Title: N-Acetylglucosaminitol

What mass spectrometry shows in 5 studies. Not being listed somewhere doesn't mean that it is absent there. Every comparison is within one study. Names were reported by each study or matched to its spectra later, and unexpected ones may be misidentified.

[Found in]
• urine (Homo sapiens)	2 studies
• meconium (Homo sapiens)	1 study
• prostate (Mus musculus)	1 study
• quadriceps muscle (Mus musculus)	1 study